Phytophthora nicotianae mycelium metabolites after exposure to 2E,4E-decadienoic acid

2E,4E-decadienoic acid is a medium-chain unsaturated fatty acid, isolated as an anti-oomycete agent from a co-culture of Trichoderma asperellum and Bacillus subtilis (it is produced by the Trichoderma), that inhibits growth of oomycetes such as Phytophthora nicotianae. Mycelia of P. nicotianae strain JM01 were incubated in oat liquid medium with 35 µg/mL of the synthetic compound for 24 h, about its half-maximal inhibitory concentration, and compared with mycelia incubated without it. Metabolites were measured by GC-MS after methoximation and silylation.

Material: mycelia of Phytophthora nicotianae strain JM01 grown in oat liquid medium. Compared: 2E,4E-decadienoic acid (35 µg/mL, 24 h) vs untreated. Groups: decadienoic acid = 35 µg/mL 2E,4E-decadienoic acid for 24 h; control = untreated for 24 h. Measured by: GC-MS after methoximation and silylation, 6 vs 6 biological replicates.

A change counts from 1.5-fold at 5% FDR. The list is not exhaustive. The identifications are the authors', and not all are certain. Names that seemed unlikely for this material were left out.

Of 33 compounds tested, 3 were higher and 3 lower in “decadienoic acid” than in “control”.

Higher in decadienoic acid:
Glyceric acid: 1.7×, 6/6 agree; Palmitoleic acid: 1.6×, 6/6 agree; Methionine: 1.6×, 6/6 agree.

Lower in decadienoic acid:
Malic acid: 2.1×, 6/6 agree; Histidine: 2×, 6/6 agree; Succinic acid: 1.7×, 6/6 agree.

Malic and succinic acid, both tricarboxylic acid cycle intermediates, are lower in treated mycelia, in line with the reduced energy metabolism and mitochondrial stress the compound is thought to cause. Glyceric acid, palmitoleic acid and methionine are higher.